Cucurbitacin I

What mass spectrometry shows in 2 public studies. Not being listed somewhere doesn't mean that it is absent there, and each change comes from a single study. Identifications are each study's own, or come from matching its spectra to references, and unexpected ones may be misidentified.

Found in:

  hypocotyl (Cucurbita moschata) [1 study]
  root (Cucurbita pepo) [1 study]

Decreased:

  200 mM NaCl vs water (1 day) [roots of Cucurbita pepo cv. Xinhu 105 seedlings]: 2.3-fold (n=3)